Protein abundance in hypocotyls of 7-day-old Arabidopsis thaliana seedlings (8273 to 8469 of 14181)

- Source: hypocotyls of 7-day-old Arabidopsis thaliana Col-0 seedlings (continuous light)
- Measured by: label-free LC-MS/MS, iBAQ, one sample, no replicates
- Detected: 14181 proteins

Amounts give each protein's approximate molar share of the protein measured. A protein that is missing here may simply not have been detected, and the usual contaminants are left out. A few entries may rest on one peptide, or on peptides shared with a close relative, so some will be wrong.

{"gene": "ELP6", "accession": "Q8L9Y2", "description": "Elongator complex protein 6", "amount (ppm)": 3.6}
{"gene": "NRAMP3", "accession": "Q9SNV9", "description": "Metal transporter Nramp3", "amount (ppm)": 3.6}
{"gene": "At1g33700", "accession": "AT1G33700", "description": "Non-lysosomal glucosylceramidase", "amount (ppm)": 3.6}
{"gene": "At2g21290", "accession": "Q9SJU8", "description": "Small ribosomal subunit protein bTHXm", "amount (ppm)": 3.6}
{"gene": "PCMP-E6", "accession": "P0C8Q5", "description": "Pentatricopeptide repeat-containing protein At4g22760", "amount (ppm)": 3.6}
{"gene": "At4g00231", "accession": "AT4G00231", "description": "MEE50", "amount (ppm)": 3.6}
{"gene": "At4g39840", "accession": "AT4G39840", "description": "Cell wall integrity/stress response component-like protein", "amount (ppm)": 3.6}
{"gene": "At2g23930", "accession": "O82221", "description": "Probable small nuclear ribonucleoprotein G", "amount (ppm)": 3.6}
{"gene": "SQE1", "accession": "Q9SM02", "description": "Squalene epoxidase 1", "amount (ppm)": 3.6}
{"gene": "At5g63710", "accession": "Q8W4S5", "description": "Probable LRR receptor-like serine/threonine-protein kinase At5g63710", "amount (ppm)": 3.6}
{"gene": "CM3", "accession": "Q9C544", "description": "Chorismate mutase 3, chloroplastic", "amount (ppm)": 3.6}
{"gene": "FUT11", "accession": "Q9LJK1", "description": "Glycoprotein 3-alpha-L-fucosyltransferase A", "amount (ppm)": 3.6}
{"gene": "SBT3.5", "accession": "Q9MAP7", "description": "Subtilisin-like protease SBT3.5", "amount (ppm)": 3.6}
{"gene": "VOZ2", "accession": "Q9SLB9", "description": "Transcription factor VOZ2", "amount (ppm)": 3.6}
{"gene": "EDA6", "accession": "AT3G23440", "description": "", "amount (ppm)": 3.6}
{"gene": "NCRK", "accession": "Q8VYY5", "description": "Receptor-like serine/threonine-protein kinase NCRK", "amount (ppm)": 3.6}
{"gene": "GET3C", "accession": "Q5XF80", "description": "ATPase GET3C", "amount (ppm)": 3.6}
{"gene": "At2g25760", "accession": "AT2G25760", "description": "non-specific serine/threonine protein kinase", "amount (ppm)": 3.6}
{"gene": "At1g64355", "accession": "AT1G64355", "description": "1-acyl-sn-glycerol-3-phosphate acyltransferase", "amount (ppm)": 3.6}
{"gene": "At1g17330", "accession": "AT1G17330", "description": "HD/PDEase domain-containing protein", "amount (ppm)": 3.6}
{"gene": "At4g21010", "accession": "AT4G21010", "description": "Transcription initiation factor IIE subunit beta", "amount (ppm)": 3.6}
{"gene": "PUB11", "accession": "Q8GUG9", "description": "U-box domain-containing protein 11", "amount (ppm)": 3.6}
{"gene": "PIP2-8", "accession": "Q9ZVX8", "description": "Probable aquaporin PIP2-8", "amount (ppm)": 3.6}
{"gene": "LECRKS1", "accession": "Q9M9E0", "description": "L-type lectin-domain containing receptor kinase S.1", "amount (ppm)": 3.6}
{"gene": "AZG1", "accession": "Q9SRK7", "description": "Adenine/guanine permease AZG1", "amount (ppm)": 3.6}
{"gene": "NIH", "accession": "F4IDQ6", "description": "DExH-box ATP-dependent RNA helicase DExH2", "amount (ppm)": 3.6}
{"gene": "At4g32560", "accession": "AT4G32560", "description": "Paramyosin-like protein", "amount (ppm)": 3.6}
{"gene": "At5g11760", "accession": "AT5G11760", "description": "(thale cress) hypothetical protein", "amount (ppm)": 3.6}
{"gene": "CIP111", "accession": "Q9LET7", "description": "Calmodulin-interacting protein 111", "amount (ppm)": 3.6}
{"gene": "SLK1", "accession": "Q0WVM7", "description": "Probable transcriptional regulator SLK1", "amount (ppm)": 3.6}
{"gene": "At5g49580", "accession": "AT5G49580", "description": "J domain-containing protein", "amount (ppm)": 3.6}
{"gene": "RGLG3", "accession": "Q8RX26", "description": "E3 ubiquitin-protein ligase RGLG3", "amount (ppm)": 3.6}
{"gene": "At4g14200", "accession": "AT4G14200", "description": "Uncharacterized protein At4g14200", "amount (ppm)": 3.6}
{"gene": "At2g46220", "accession": "AT2G46220", "description": "NTF2-like domain-containing protein", "amount (ppm)": 3.6}
{"gene": "AT3G48050", "accession": "AT3G48050", "description": "", "amount (ppm)": 3.6}
{"gene": "FH14", "accession": "Q9C6S1", "description": "Formin-like protein 14", "amount (ppm)": 3.6}
{"gene": "At2g29590", "accession": "AT2G29590", "description": "Acyl-coenzyme A thioesterase 13", "amount (ppm)": 3.6}
{"gene": "ADPG2", "accession": "Q8RY29", "description": "Polygalacturonase ADPG2", "amount (ppm)": 3.6}
{"gene": "TBL41", "accession": "F4IWA8", "description": "Protein trichome birefringence-like 41", "amount (ppm)": 3.6}
{"gene": "GGB", "accession": "O80642", "description": "Geranylgeranyl transferase type-1 subunit beta", "amount (ppm)": 3.6}
{"gene": "TMN5", "accession": "F4HW17", "description": "Transmembrane 9 superfamily member 5", "amount (ppm)": 3.6}
{"gene": "VPS20.1", "accession": "Q8GXN6", "description": "Vacuolar protein sorting-associated protein 20 homolog 1", "amount (ppm)": 3.6}
{"gene": "UVH1", "accession": "Q9LKI5", "description": "DNA repair endonuclease UVH1", "amount (ppm)": 3.6}
{"gene": "At5g53770", "accession": "AT5G53770", "description": "polynucleotide adenylyltransferase", "amount (ppm)": 3.6}
{"gene": "HSFA1D", "accession": "Q9LQM7", "description": "Heat stress transcription factor A-1d", "amount (ppm)": 3.6}
{"gene": "SOT8", "accession": "Q9FX56", "description": "Cytosolic sulfotransferase 8", "amount (ppm)": 3.6}
{"gene": "At5g63010", "accession": "AT5G63010", "description": "Diphthine methyltransferase", "amount (ppm)": 3.6}
{"gene": "PRP40B", "accession": "F4JCC1", "description": "Pre-mRNA-processing protein 40B", "amount (ppm)": 3.6}
{"gene": "KIN4A", "accession": "Q8GS71", "description": "Kinesin-like protein KIN-4A", "amount (ppm)": 3.6}
{"gene": "SUA", "accession": "F4JCU0", "description": "SUPPRESSOR OF ABI3-5", "amount (ppm)": 3.6}
{"gene": "At5g58510", "accession": "AT5G58510", "description": "Rab3 GTPase-activating protein catalytic subunit", "amount (ppm)": 3.5}
{"gene": "SAC5", "accession": "Q8RW97", "description": "Phosphoinositide phosphatase SAC5", "amount (ppm)": 3.5}
{"gene": "At1g55880", "accession": "AT1G55880", "description": "cysteine synthase", "amount (ppm)": 3.5}
{"gene": "PSI1", "accession": "Q9XID5", "description": "Protein PSK SIMULATOR 1", "amount (ppm)": 3.5}
{"gene": "HEXO2", "accession": "Q9SYK0", "description": "Beta-hexosaminidase 2", "amount (ppm)": 3.5}
{"gene": "CSTF50", "accession": "Q8L4J2", "description": "Cleavage stimulation factor subunit 50", "amount (ppm)": 3.5}
{"gene": "MEKK1", "accession": "Q39008", "description": "Mitogen-activated protein kinase kinase kinase 1", "amount (ppm)": 3.5}
{"gene": "ADA2B", "accession": "Q9ATB4", "description": "Transcriptional adapter ADA2b", "amount (ppm)": 3.5}
{"gene": "CYP704A2", "accession": "AT2G45510", "description": "", "amount (ppm)": 3.5}
{"gene": "HMGB7", "accession": "Q8LDF9", "description": "High mobility group B protein 7", "amount (ppm)": 3.5}
{"gene": "FOLK", "accession": "Q67ZM7", "description": "Farnesol kinase, chloroplastic", "amount (ppm)": 3.5}
{"gene": "PRA1A2", "accession": "Q8GWC3", "description": "PRA1 family protein A2", "amount (ppm)": 3.5}
{"gene": "At4g04180", "accession": "AT4G04180", "description": "P-loop containing nucleoside triphosphate hydrolases superfamily protein", "amount (ppm)": 3.5}
{"gene": "At4g32030", "accession": "AT4G32030", "description": "Uncharacterized protein", "amount (ppm)": 3.5}
{"gene": "At5g43720", "accession": "AT5G43720", "description": "rRNA-processing protein EFG1", "amount (ppm)": 3.5}
{"gene": "PBS1", "accession": "Q9FE20", "description": "Serine/threonine-protein kinase PBS1", "amount (ppm)": 3.5}
{"gene": "SMO1-1", "accession": "Q8L7W5", "description": "Methylsterol monooxygenase 1-1", "amount (ppm)": 3.5}
{"gene": "At5g08440", "accession": "AT5G08440", "description": "Transmembrane protein", "amount (ppm)": 3.5}
{"gene": "SWC4", "accession": "Q8VZL6", "description": "SWR1-complex protein 4", "amount (ppm)": 3.5}
{"gene": "At1g78210", "accession": "AT1G78210", "description": "Uncharacterized protein At1g78210", "amount (ppm)": 3.5}
{"gene": "GINS2", "accession": "Q9C7A8", "description": "DNA replication complex GINS protein PSF2", "amount (ppm)": 3.5}
{"gene": "At1g64300", "accession": "AT1G64300", "description": "At1g64300/F15H21_13", "amount (ppm)": 3.5}
{"gene": "AAE6", "accession": "Q9FFE9", "description": "Probable acyl-activating enzyme 6", "amount (ppm)": 3.5}
{"gene": "MAP65-7", "accession": "Q8L836", "description": "65-kDa microtubule-associated protein 7", "amount (ppm)": 3.5}
{"gene": "RAP", "accession": "Q8VZE7", "description": "RAP domain-containing protein, chloroplastic", "amount (ppm)": 3.5}
{"gene": "PME8", "accession": "O23038", "description": "Probable pectinesterase 8", "amount (ppm)": 3.5}
{"gene": "CYP71B15", "accession": "Q9LW27", "description": "Bifunctional dihydrocamalexate synthase/camalexin synthase", "amount (ppm)": 3.5}
{"gene": "PAP28", "accession": "Q9LU72", "description": "Probable inactive purple acid phosphatase 28", "amount (ppm)": 3.5}
{"gene": "AT3G11950", "accession": "AT3G11950", "description": "", "amount (ppm)": 3.5}
{"gene": "CAT9", "accession": "Q9C5D6", "description": "Cationic amino acid transporter 9, chloroplastic", "amount (ppm)": 3.5}
{"gene": "TIO", "accession": "Q2QAV0", "description": "Serine/threonine-protein kinase TIO", "amount (ppm)": 3.5}
{"gene": "BTAF1", "accession": "B5BT18", "description": "TATA-binding protein-associated factor BTAF1", "amount (ppm)": 3.5}
{"gene": "At5g20190", "accession": "AT5G20190", "description": "Tetratricopeptide repeat (TPR)-like superfamily protein", "amount (ppm)": 3.5}
{"gene": "ZHD5", "accession": "Q9FRL5", "description": "Zinc-finger homeodomain protein 5", "amount (ppm)": 3.5}
{"gene": "At1g33230", "accession": "AT1G33230", "description": "TMPIT-like protein", "amount (ppm)": 3.5}
{"gene": "PBL36", "accession": "F4J0D2", "description": "Serine/threonine-protein kinase PBL36", "amount (ppm)": 3.5}
{"gene": "AT5G50650", "accession": "AT5G50650", "description": "", "amount (ppm)": 3.5}
{"gene": "At1g73380", "accession": "AT1G73380", "description": "Uncharacterized protein At1g73380", "amount (ppm)": 3.5}
{"gene": "EPS1", "accession": "Q9FH97", "description": "Protein ENHANCED PSEUDOMONAS SUSCEPTIBILITY 1", "amount (ppm)": 3.5}
{"gene": "MED27", "accession": "Q8RWM3", "description": "Mediator of RNA polymerase II transcription subunit 27", "amount (ppm)": 3.5}
{"gene": "At5g27330", "accession": "AT5G27330", "description": "(thale cress) hypothetical protein", "amount (ppm)": 3.5}
{"gene": "At1g06500", "accession": "AT1G06500", "description": "AT1G06500 protein", "amount (ppm)": 3.5}
{"gene": "At2g01080", "accession": "AT2G01080", "description": "Expressed protein", "amount (ppm)": 3.5}
{"gene": "APC4", "accession": "O65418", "description": "Anaphase-promoting complex subunit 4", "amount (ppm)": 3.5}
{"gene": "At5g37690", "accession": "Q9FHQ1", "description": "GDSL esterase/lipase At5g37690", "amount (ppm)": 3.5}
{"gene": "At3g02320", "accession": "Q9SRU7", "description": "tRNA (guanine(26)-N(2))-dimethyltransferase 2", "amount (ppm)": 3.5}
{"gene": "At4g14342", "accession": "P58728", "description": "Uncharacterized protein At4g14342", "amount (ppm)": 3.5}
{"gene": "ALA11", "accession": "Q9SAF5", "description": "Probable phospholipid-transporting ATPase 11", "amount (ppm)": 3.5}
{"gene": "ICME", "accession": "Q94AS5", "description": "Isoprenylcysteine alpha-carbonyl methylesterase ICME", "amount (ppm)": 3.5}
{"gene": "ADS2", "accession": "Q9SID2", "description": "Delta-9 acyl-lipid desaturase 2", "amount (ppm)": 3.5}
{"gene": "At4g05220", "accession": "AT4G05220", "description": "(thale cress) hypothetical protein", "amount (ppm)": 3.5}
{"gene": "At1g16730", "accession": "AT1G16730", "description": "Uncharacterized protein At1g16730", "amount (ppm)": 3.5}
{"gene": "NPF2.11", "accession": "Q9LV10", "description": "Protein NRT1/ PTR FAMILY 2.11", "amount (ppm)": 3.5}
{"gene": "RBL19", "accession": "Q8LF05", "description": "Rhomboid-like protein 19", "amount (ppm)": 3.5}
{"gene": "PILS3", "accession": "Q9C9K5", "description": "Protein PIN-LIKES 3", "amount (ppm)": 3.5}
{"gene": "NFXL1", "accession": "Q9SY59", "description": "NF-X1-type zinc finger protein NFXL1", "amount (ppm)": 3.5}
{"gene": "MRS2-2", "accession": "Q9FLG2", "description": "Magnesium transporter MRS2-2", "amount (ppm)": 3.5}
{"gene": "At3g29170", "accession": "AT3G29170", "description": "(thale cress) hypothetical protein", "amount (ppm)": 3.5}
{"gene": "APT4", "accession": "Q9SU38", "description": "Adenine phosphoribosyltransferase 4", "amount (ppm)": 3.5}
{"gene": "At4g32900", "accession": "AT4G32900", "description": "peptidyl-tRNA hydrolase", "amount (ppm)": 3.5}
{"gene": "LIP2P", "accession": "Q948J9", "description": "Octanoyltransferase LIP2p, chloroplastic", "amount (ppm)": 3.5}
{"gene": "At4g33080", "accession": "AT4G33080", "description": "non-specific serine/threonine protein kinase", "amount (ppm)": 3.4}
{"gene": "At4g35750", "accession": "AT4G35750", "description": "AT4G35750 protein", "amount (ppm)": 3.4}
{"gene": "PME33", "accession": "Q9STY3", "description": "Probable pectinesterase/pectinesterase inhibitor 33", "amount (ppm)": 3.4}
{"gene": "RBL9", "accession": "Q9FFX0", "description": "RHOMBOID-like protein 9, chloroplastic", "amount (ppm)": 3.4}
{"gene": "APSR1", "accession": "A0A178VBJ0", "description": "Protein ALTERED PHOSPHATE STARVATION RESPONSE 1", "amount (ppm)": 3.4}
{"gene": "EDA21", "accession": "Q56XC2", "description": "Defensin-like protein 37", "amount (ppm)": 3.4}
{"gene": "TBL14", "accession": "Q0WPS0", "description": "Protein trichome birefringence-like 14", "amount (ppm)": 3.4}
{"gene": "At1g45110", "accession": "AT1G45110", "description": "Tetrapyrrole methylase domain-containing protein", "amount (ppm)": 3.4}
{"gene": "At4g13400", "accession": "AT4G13400", "description": "Uncharacterized protein AT4g13400", "amount (ppm)": 3.4}
{"gene": "ZHD1", "accession": "Q9FKP8", "description": "Zinc-finger homeodomain protein 1", "amount (ppm)": 3.4}
{"gene": "BTS", "accession": "Q8LPQ5", "description": "Zinc finger protein BRUTUS", "amount (ppm)": 3.4}
{"gene": "MES12", "accession": "Q940H7", "description": "Putative methylesterase 12, chloroplastic", "amount (ppm)": 3.4}
{"gene": "ATHB-8", "accession": "Q39123", "description": "Homeobox-leucine zipper protein ATHB-8", "amount (ppm)": 3.4}
{"gene": "FH6", "accession": "Q9FJX6", "description": "Formin-like protein 6", "amount (ppm)": 3.4}
{"gene": "At1g13160", "accession": "AT1G13160", "description": "Protein SDA1", "amount (ppm)": 3.4}
{"gene": "At2g37520", "accession": "AT2G37520", "description": "Uncharacterized protein At2g37520", "amount (ppm)": 3.4}
{"gene": "AGD11", "accession": "Q8L7A4", "description": "Probable ADP-ribosylation factor GTPase-activating protein AGD11", "amount (ppm)": 3.4}
{"gene": "NHL8", "accession": "AT1G32340", "description": "", "amount (ppm)": 3.4}
{"gene": "TADA", "accession": "Q9S7I0", "description": "tRNA(adenine(34)) deaminase, chloroplastic", "amount (ppm)": 3.4}
{"gene": "DYW7", "accession": "Q9FXH1", "description": "Pentatricopeptide repeat-containing protein At1g19720", "amount (ppm)": 3.4}
{"gene": "At5g53420", "accession": "AT5G53420", "description": "CCT domain-containing protein", "amount (ppm)": 3.4}
{"gene": "At5g66180", "accession": "AT5G66180", "description": "SAM-dependent MTase RsmB/NOP-type domain-containing protein", "amount (ppm)": 3.4}
{"gene": "IMK3", "accession": "C0LGP9", "description": "Probable leucine-rich repeat receptor-like protein kinase IMK3", "amount (ppm)": 3.4}
{"gene": "At5g52220", "accession": "AT5G52220", "description": "Chromosome transmission fidelity-like protein", "amount (ppm)": 3.4}
{"gene": "At4g37560", "accession": "AT4G37560", "description": "Acetamidase/Formamidase family protein", "amount (ppm)": 3.4}
{"gene": "RIPK", "accession": "Q9ZUF4", "description": "Serine/threonine-protein kinase RIPK", "amount (ppm)": 3.4}
{"gene": "At5g66230", "accession": "AT5G66230", "description": "Chalcone-flavonone isomerase family protein", "amount (ppm)": 3.4}
{"gene": "At3g24315", "accession": "AT3G24315", "description": "Sec20 C-terminal domain-containing protein", "amount (ppm)": 3.4}
{"gene": "AHL5", "accession": "Q8GXB3", "description": "AT-hook motif nuclear-localized protein 5", "amount (ppm)": 3.4}
{"gene": "At3g53220", "accession": "Q8LCH9", "description": "Thioredoxin-like 3-3", "amount (ppm)": 3.4}
{"gene": "At2g03690", "accession": "Q9ZPR0", "description": "Ubiquinone biosynthesis protein COQ4 homolog, mitochondrial", "amount (ppm)": 3.4}
{"gene": "EEN", "accession": "Q8RWS0", "description": "Protein EIN6 ENHANCER", "amount (ppm)": 3.4}
{"gene": "At5g15025", "accession": "AT5G15025", "description": "Paired amphipathic helix Sin3-like protein", "amount (ppm)": 3.4}
{"gene": "TOPP5", "accession": "P48485", "description": "Serine/threonine-protein phosphatase PP1 isozyme 5", "amount (ppm)": 3.4}
{"gene": "IP5P1", "accession": "Q84MA2", "description": "Type I inositol polyphosphate 5-phosphatase 1", "amount (ppm)": 3.4}
{"gene": "AT4G14350", "accession": "AT4G14350", "description": "", "amount (ppm)": 3.4}
{"gene": "AT5G37530", "accession": "AT5G37530", "description": "", "amount (ppm)": 3.4}
{"gene": "VPS3", "accession": "F4I312", "description": "Vacuolar sorting protein 3", "amount (ppm)": 3.4}
{"gene": "AT5G22340", "accession": "AT5G22340", "description": "", "amount (ppm)": 3.4}
{"gene": "At5g52280", "accession": "AT5G52280", "description": "At5g52280", "amount (ppm)": 3.4}
{"gene": "ARL8C", "accession": "Q8W4C8", "description": "ADP-ribosylation factor-like protein 8c", "amount (ppm)": 3.4}
{"gene": "SPP3A", "accession": "Q93WU4", "description": "Probable sucrose-phosphatase 3a", "amount (ppm)": 3.4}
{"gene": "NPSN11", "accession": "Q944A9", "description": "Novel plant SNARE 11", "amount (ppm)": 3.4}
{"gene": "IQD14", "accession": "Q8LPG9", "description": "Protein IQ-DOMAIN 14", "amount (ppm)": 3.4}
{"gene": "WSD7", "accession": "Q94CK0", "description": "Wax ester synthase/diacylglycerol acyltransferase 7", "amount (ppm)": 3.4}
{"gene": "BHLH70", "accession": "O81037", "description": "Transcription factor bHLH70", "amount (ppm)": 3.4}
{"gene": "At4g33550", "accession": "AT4G33550", "description": "At4g33550", "amount (ppm)": 3.4}
{"gene": "SYT4", "accession": "A0JJX5", "description": "Synaptotagmin-4", "amount (ppm)": 3.4}
{"gene": "At1g67900", "accession": "Q9C9V6", "description": "BTB/POZ domain-containing protein At1g67900", "amount (ppm)": 3.4}
{"gene": "ATEXO70E1", "accession": "AT3G29400", "description": "", "amount (ppm)": 3.4}
{"gene": "At2g38430", "accession": "AT2G38430", "description": "DUF7903 domain-containing protein", "amount (ppm)": 3.4}
{"gene": "At2g03140", "accession": "AT2G03140", "description": "Alpha/beta-Hydrolases superfamily protein", "amount (ppm)": 3.4}
{"gene": "At2g23120", "accession": "AT2G23120", "description": "Expressed protein", "amount (ppm)": 3.4}
{"gene": "At3g20240", "accession": "Q9LJX5", "description": "Probable mitochondrial adenine nucleotide transporter BTL1", "amount (ppm)": 3.4}
{"gene": "At5g66900", "accession": "Q9FKZ1", "description": "Probable disease resistance protein At5g66900", "amount (ppm)": 3.4}
{"gene": "At4g23330", "accession": "AT4G23330", "description": "BLOC-1-related complex subunit 6 C-terminal helix domain-containing protein", "amount (ppm)": 3.4}
{"gene": "At1g50620", "accession": "AT1G50620", "description": "PHD-type domain-containing protein", "amount (ppm)": 3.4}
{"gene": "At1g73820", "accession": "AT1G73820", "description": "RNA polymerase II subunit A C-terminal domain phosphatase SSU72", "amount (ppm)": 3.4}
{"gene": "At3g27340", "accession": "AT3G27340", "description": "Myb domain protein", "amount (ppm)": 3.4}
{"gene": "ABCG29", "accession": "Q94A18", "description": "ABC transporter G family member 29", "amount (ppm)": 3.4}
{"gene": "At3g55160", "accession": "AT3G55160", "description": "(thale cress) hypothetical protein", "amount (ppm)": 3.4}
{"gene": "CKL10", "accession": "Q9LW62", "description": "Casein kinase 1-like protein 10", "amount (ppm)": 3.4}
{"gene": "At1g10140", "accession": "AT1G10140", "description": "At1g10140", "amount (ppm)": 3.4}
{"gene": "ATJ10", "accession": "Q8GYX8", "description": "Chaperone protein dnaJ 10", "amount (ppm)": 3.3}
{"gene": "DAR1", "accession": "Q8W4F0", "description": "Protein DA1-related 1", "amount (ppm)": 3.3}
{"gene": "At3g21290", "accession": "AT3G21290", "description": "(thale cress) hypothetical protein", "amount (ppm)": 3.3}
{"gene": "At2g23520", "accession": "AT2G23520", "description": "Pyridoxal phosphate (PLP)-dependent transferases superfamily protein", "amount (ppm)": 3.3}
{"gene": "RBP47C'", "accession": "Q9SX80", "description": "Polyadenylate-binding protein RBP47C'", "amount (ppm)": 3.3}
{"gene": "FLS5", "accession": "Q9FFQ4", "description": "Probable flavonol synthase 5", "amount (ppm)": 3.3}
{"gene": "At4g05540", "accession": "AT4G05540", "description": "P-loop containing nucleoside triphosphate hydrolases superfamily protein", "amount (ppm)": 3.3}
{"gene": "At5g14140", "accession": "AT5G14140", "description": "(thale cress) hypothetical protein", "amount (ppm)": 3.3}
{"gene": "At4g13266", "accession": "AT4G13266", "description": "PGG domain-containing protein", "amount (ppm)": 3.3}
{"gene": "At4g04670", "accession": "Q8W4K1", "description": "tRNA wybutosine-synthesizing protein 2/3/4", "amount (ppm)": 3.3}
{"gene": "GTE7", "accession": "Q7Y214", "description": "Transcription factor GTE7", "amount (ppm)": 3.3}
{"gene": "At5g19151", "accession": "AT5G19151", "description": "Uncharacterized protein", "amount (ppm)": 3.3}
{"gene": "PRA1A3", "accession": "Q8W115", "description": "PRA1 family protein A3", "amount (ppm)": 3.3}
{"gene": "MIEL1", "accession": "Q8VZK0", "description": "E3 ubiquitin-protein ligase MIEL1", "amount (ppm)": 3.3}
{"gene": "PP2A10", "accession": "Q9SY57", "description": "Protein PHLOEM PROTEIN 2-LIKE A10", "amount (ppm)": 3.3}
{"gene": "At2g29900", "accession": "Q9SIK7", "description": "Presenilin-like protein At2g29900", "amount (ppm)": 3.3}
{"gene": "At2g12550", "accession": "AT2G12550", "description": "Uncharacterized protein At2g12550", "amount (ppm)": 3.3}
{"gene": "KCS12", "accession": "Q9SIB2", "description": "3-ketoacyl-CoA synthase 12", "amount (ppm)": 3.3}
{"gene": "MAP1C", "accession": "Q9FV51", "description": "Methionine aminopeptidase 1C, chloroplastic/mitochondrial", "amount (ppm)": 3.3}
{"gene": "At5g15880", "accession": "AT5G15880", "description": "At5g15880", "amount (ppm)": 3.3}
{"gene": "SDH3-1", "accession": "AT5G09600", "description": "", "amount (ppm)": 3.3}
{"gene": "PUMP2", "accession": "Q9ZWG1", "description": "Mitochondrial uncoupling protein 2", "amount (ppm)": 3.3}
{"gene": "At1g13000", "accession": "AT1G13000", "description": "Transmembrane protein, putative (DUF707)", "amount (ppm)": 3.3}